# Metabolites remaining in fetal bovine serum medium after 24 h of Candida albicans biofilm growth

Candida albicans SC5314 was grown for 24 hours as a biofilm in 50% fetal bovine serum, and the culture supernatant was collected. It was extracted with cold chloroform, methanol and water, silylated and analysed by GC-Orbitrap mass spectrometry against authentic standards.

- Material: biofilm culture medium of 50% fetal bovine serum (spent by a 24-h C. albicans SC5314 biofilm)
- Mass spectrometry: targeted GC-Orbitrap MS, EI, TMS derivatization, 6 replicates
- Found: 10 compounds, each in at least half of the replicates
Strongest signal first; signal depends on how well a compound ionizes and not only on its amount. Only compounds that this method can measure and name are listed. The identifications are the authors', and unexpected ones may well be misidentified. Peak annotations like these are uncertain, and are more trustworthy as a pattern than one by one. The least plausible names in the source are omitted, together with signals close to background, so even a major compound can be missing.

1. Glycine
2. myo-Inositol
3. Stearic acid
4. Lactic acid
5. Palmitic acid
6. Isoleucine
7. Serine
8. Glutamic acid
9. Succinic acid
10. Aspartic acid

Fructose, a major serum sugar, is not among the compounds listed here, consistent with its consumption during biofilm growth. Glycine, myo-inositol, free fatty acids and lactate dominate what remains.